Hemolymph metabolites of BmIDGF knockout versus wild-type Bombyx mori larvae at the fourth instar

Imaginal disc growth factor (IDGF) is a chitinase-like protein that insects secrete, and in the silkworm it helps maintain cuticle structure and larval melanin spot patterns. Hemolymph was collected from fourth-instar larvae of the N4 silkworm strain carrying a CRISPR/Cas9 knockout of BmIDGF and from wild-type larvae. It was then analysed by reverse-phase UPLC-QTOF mass spectrometry in negative ion mode. The panel is a small set of metabolites from the phenylalanine, pantothenate and purine pathways that the authors flagged as affected.

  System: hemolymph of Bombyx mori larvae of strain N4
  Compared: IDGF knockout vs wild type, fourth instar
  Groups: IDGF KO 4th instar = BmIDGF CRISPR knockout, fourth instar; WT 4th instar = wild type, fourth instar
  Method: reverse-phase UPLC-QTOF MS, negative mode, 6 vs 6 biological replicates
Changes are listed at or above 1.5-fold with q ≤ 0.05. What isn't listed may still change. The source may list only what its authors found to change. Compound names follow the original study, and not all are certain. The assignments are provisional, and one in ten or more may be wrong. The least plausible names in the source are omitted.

Of 5 compounds compared, 1 was higher and 2 lower in “IDGF KO 4th instar” than in “WT 4th instar”.

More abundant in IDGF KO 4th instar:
metabolite,fold,consistent_replicates
N-Acetylphenylalanine,5.6x,6/6

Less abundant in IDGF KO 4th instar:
molecule,fold,consistent_replicates
4'-Phosphopantothenic acid,4.2x,6/6
AMP,2.2x,6/6

N-acetylphenylalanine is higher in knockout hemolymph, while 4'-phosphopantothenate, an intermediate on the route from pantothenate (built from beta-alanine) to coenzyme A, and AMP are lower. The same direction of change appears in knockout larvae at the fourth-instar moult and in the fifth instar. The comparison covers only a handful of preselected metabolites, so it says nothing about the wider hemolymph metabolome.